## Polar metabolites in DMSO-treated human Hep-G2 cells by negative-mode HILIC LC-MS

Human Hep-G2 hepatoblastoma cells grown in RPMI 1640 with fetal bovine serum were exposed for 2 h to the 0.5% DMSO vehicle used for the test compounds. The cells were washed, quenched in cold water and extracted with methanol. Polar metabolites were separated by hydrophilic interaction chromatography and detected in negative ion mode.

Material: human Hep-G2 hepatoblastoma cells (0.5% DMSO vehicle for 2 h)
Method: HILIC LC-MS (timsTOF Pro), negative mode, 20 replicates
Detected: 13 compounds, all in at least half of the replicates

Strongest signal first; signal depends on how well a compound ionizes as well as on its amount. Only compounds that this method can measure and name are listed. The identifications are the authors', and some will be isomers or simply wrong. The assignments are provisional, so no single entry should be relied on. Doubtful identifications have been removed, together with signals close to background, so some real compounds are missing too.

molecule	seen in
Pantothenic acid	20/20
UMP	20/20
UDP-glucose	20/20
UDP-N-acetylglucosamine	20/20
Glutathione disulfide	20/20
UDP-glucuronic acid	20/20
CMP	20/20
Cysteine-glutathione disulfide	20/20
Glucose 1-phosphate	20/20
gamma-Glu-Glu	20/20
Adenine	19/20
Tryptophan	19/20
Glu-Phe	17/20

Nucleotide sugars (UDP-glucose, UDP-N-acetylglucosamine, UDP-glucuronic acid) and nucleoside monophosphates make up much of the list, alongside pantothenic acid, a vitamin also supplied in the culture medium. Some of the glutathione disulfide signal may come from oxidation during sample handling.